**TG 18:0_36:5**

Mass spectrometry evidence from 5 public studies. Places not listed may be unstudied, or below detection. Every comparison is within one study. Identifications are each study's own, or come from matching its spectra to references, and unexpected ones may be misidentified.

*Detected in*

- blood serum (Homo sapiens)	1 study
- blood plasma (Homo sapiens)	1 study
- breast cancer cell lines (Homo sapiens)	1 study
- EO771 cells (Mus musculus)	1 study

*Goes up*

- palmitoleic acid (5 µM, 2 days) vs DMSO [mouse EO771 breast cancer cells]: 4.1× (n=3)

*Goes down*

- lymphatic endothelial cell ablation (Lyve1-DTA) vs Lyve1-tdTomato control, both after tooth extraction [upper jaw bone around the first molar extraction site of 10-week-old mice]: 2.5× (n=6)